**Positive-mode metabolites in xylem sap of poplar (Populus × canescens) supplied with 2 mM nitrate versus 2 mM ammonium**

Hybrid poplar (Populus tremula × P. alba, clone INRA 717-1B4) was grown in the greenhouse with ammonium chloride or potassium nitrate as the nitrogen source. It was then given 2 mM of that nitrogen form for three weeks. Xylem sap was collected by root pressure from the cut stump and profiled by untargeted reverse-phase LC-MS in positive mode. Pipecolic acid is a lysine-derived amino acid and the precursor of N-hydroxypipecolic acid, a mobile signal in systemic acquired resistance.

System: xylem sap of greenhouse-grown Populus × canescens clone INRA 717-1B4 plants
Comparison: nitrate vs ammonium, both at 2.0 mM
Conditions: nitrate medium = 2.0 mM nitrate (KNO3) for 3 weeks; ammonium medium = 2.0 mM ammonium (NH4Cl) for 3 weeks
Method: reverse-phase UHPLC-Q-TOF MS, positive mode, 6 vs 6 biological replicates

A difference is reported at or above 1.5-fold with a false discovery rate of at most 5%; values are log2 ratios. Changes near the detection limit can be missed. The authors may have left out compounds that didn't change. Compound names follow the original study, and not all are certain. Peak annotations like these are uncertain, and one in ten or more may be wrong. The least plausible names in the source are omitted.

Of 7 compounds tested, none was higher and 1 lower in “nitrate medium” than in “ammonium medium”.

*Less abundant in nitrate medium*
Molecule,Log2 fold change,Consistent replicates,q
Pipecolic acid,-1.3,6/6,0.0002

Pipecolic acid is lower in sap from nitrate-fed plants. Nitrate-fed plants at the other two supply levels show a similar shift relative to ammonium-fed plants.